Dissolved metabolites in seawater after 8-hour incubation with the encrusting alga Ramicrusta textilis (targeted LC-MS/MS, negative mode)

Ramicrusta textilis is an encrusting red alga that has spread on Caribbean reefs, where it overgrows corals. In this experiment, fragments were incubated for 8 h in lit tanks of 0.2 µm-filtered offshore seawater. The refiltered water was acidified and its dissolved metabolites were captured on PPL resin and quantified against standards. The measured pool includes the seawater's own background as well as algal releases.

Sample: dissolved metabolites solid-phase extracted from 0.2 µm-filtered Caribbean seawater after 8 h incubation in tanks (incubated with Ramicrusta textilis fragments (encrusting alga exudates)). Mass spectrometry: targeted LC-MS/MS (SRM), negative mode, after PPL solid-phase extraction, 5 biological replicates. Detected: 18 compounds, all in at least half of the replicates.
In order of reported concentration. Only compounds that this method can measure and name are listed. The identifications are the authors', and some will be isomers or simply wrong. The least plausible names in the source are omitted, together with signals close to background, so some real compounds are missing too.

• 3-Methyl-2-oxobutanoic acid
• Succinic acid
• 2-Oxoglutaric acid
• Malic acid
• Citric acid | detected in 4 of 5
• Glucose 6-phosphate | detected in 4 of 5
• 2,3-Dihydroxypropane-1-sulfonic acid
• Syringic acid | detected in 4 of 5
• Deoxyuridine | detected in 4 of 5
• 4-Hydroxybenzoic acid
• Thymidine | detected in 4 of 5
• Glycerol 3-phosphate | detected in 4 of 5
• Glucosamine 6-phosphate | detected in 3 of 5
• Pantothenic acid
• Inosine | detected in 4 of 5
• Xanthosine | detected in 3 of 5
• Isethionic acid | detected in 3 of 5
• 2,3-Dihydroxybenzoic acid | detected in 3 of 5

3-Methyl-2-oxobutanoate leads the list, and succinate ranks second. Syringic acid and 4-hydroxybenzoic acid are the prominent phenolic acids.